## 6''-O-Malonylglycitin

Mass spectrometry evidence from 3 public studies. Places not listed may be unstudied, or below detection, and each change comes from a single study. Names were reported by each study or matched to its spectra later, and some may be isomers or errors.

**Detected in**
hypocotyl (Glycine max with Rhizoctonia solani) — 1 study
seed (Glycine max) — 1 study
rhizosphere soil (microbial community with Glycine max) — 1 study